# Tyr-Val

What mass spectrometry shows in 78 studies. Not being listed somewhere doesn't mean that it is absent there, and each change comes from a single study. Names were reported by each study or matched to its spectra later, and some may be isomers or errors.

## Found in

- feces (Homo sapiens) — 11 studies
- feces (Mus musculus) — 10 studies
- colon contents (Mus musculus) — 4 studies
- cecal contents (Mus musculus) — 4 studies
- liver (Mus musculus) — 3 studies
- intestinal contents (Larimichthys crocea) — 2 studies
- intestinal contents (Mus musculus) — 2 studies
- intestinal contents (Acrossocheilus fasciatus) — 1 study
- cultured cells (Alexandrium pacificum) — 1 study
- whole plant (Arabidopsis thaliana) — 1 study
- leaf (Arabidopsis thaliana) — 1 study
- leaf (Arabidopsis thaliana with Pseudomonas syringae) — 1 study
- fruiting body (Auricularia heimuer) — 1 study
- jejunal contents (Bos taurus) — 1 study
- feces (Bos taurus) — 1 study
- antler tip mesenchyme (Cervus nippon) — 1 study
- seed (Chenopodium album) — 1 study
- seed (Chenopodium formosanum) — 1 study
- seed (Chenopodium quinoa) — 1 study
- hindgut (Cyprinus carpio) — 1 study
- hindgut (Cyprinus carpio with Aeromonas hydrophila) — 1 study
- intestinal contents (Cyprinus carpio) — 1 study
- brain (Eleutheronema tetradactylum) — 1 study
- cultured cells (Escherichia coli) — 1 study
- cecal contents (Gallus gallus) — 1 study
- jejunal contents (Gallus gallus) — 1 study
- HK-2 cells (Homo sapiens) — 1 study
- diabetic foot ulcer (Homo sapiens with Staphylococcus aureus) — 1 study
- A2780/DDP cells (Homo sapiens) — 1 study
- saliva (Homo sapiens) — 1 study
- H9 embryonic stem cells (Homo sapiens) — 1 study
- leaf (Kandelia obovata) — 1 study
- cultured cells (Klebsiella pneumoniae) — 1 study
- intestinal contents (Micropterus salmoides) — 1 study
- heart (Mus musculus) — 1 study
- heart left ventricle (Mus musculus) — 1 study
- hepatocellular carcinoma (Mus musculus) — 1 study
- tumor-associated macrophages (Mus musculus) — 1 study
- feces (Mus musculus with Saccharomyces boulardii) — 1 study
- intestinal contents (Mus musculus with Escherichia coli) — 1 study
- bone marrow-derived macrophages (Mus musculus) — 1 study
- root (Nicotiana tabacum) — 1 study
- longissimus dorsi muscle (Oryctolagus cuniculus) — 1 study
- feces (Ovis aries) — 1 study
- longissimus dorsi muscle (Ovis aries) — 1 study
- leaf (Piper sarmentosum) — 1 study
- flower (Piper sarmentosum) — 1 study
- fruit (Piper sarmentosum) — 1 study
- stem (Piper sarmentosum) — 1 study
- cecal contents (Rattus norvegicus) — 1 study
- midgut (Sesamia inferens) — 1 study
- intestinal contents (Siniperca chuatsi) — 1 study
- feces (Trachemys scripta elegans) — 1 study
- anther (Triticum aestivum with Fusarium graminearum) — 1 study
- mycelium (Verticillium dahliae) — 1 study

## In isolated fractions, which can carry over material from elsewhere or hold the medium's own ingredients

- cultured cells, culture medium (Lacticaseibacillus rhamnosus) — 1 study
- cultured cells, culture medium (Pseudarthrobacter oxydans) — 1 study
- cultured cells, culture medium (Saccharomyces cerevisiae) — 1 study
- cultured cells, culture medium (Streptomyces sp. HU2014) — 1 study

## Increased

- cisplatin (10 µM, 24 h) vs control — cisplatin-resistant human A2780/DDP ovarian cancer cells — 4.1-fold (n=3)
- Fusarium graminearum co-culture 24 h vs 0 h — anthers of Triticum aestivum plants at flowering — 2.6-fold (n=3)
- high-fat diet vs normal chow, both under normal light/dark cycle — cecal contents of male C57BL/6J mice — 6.5-fold (n=6)
- uric acid (6400 µmol/L, 48 h) vs MRS medium alone — conditioned MRS medium of Lacticaseibacillus rhamnosus M2b cultures — 3.2-fold (n=6)
- high vs low responders to metformin — feces of people taking metformin — 2.6-fold (n=23)
- high-fat diet vs control diet — feces of mice — 2.2-fold (n=3)

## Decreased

- Sphingomonas paucimobilis-conditioned vs uninoculated LB medium — LB broth culture supernatant for Sphingomonas paucimobilis — 10-fold (n=3)
- PEG-6000 osmotic stress (96 h) vs before treatment — leaves of Zea mays B73 seedlings — 1.6-fold (n=3)
- 48 h re-watering vs 96 h PEG-6000 osmotic stress — leaves of Zea mays B73 seedlings — 1.8-fold (n=3)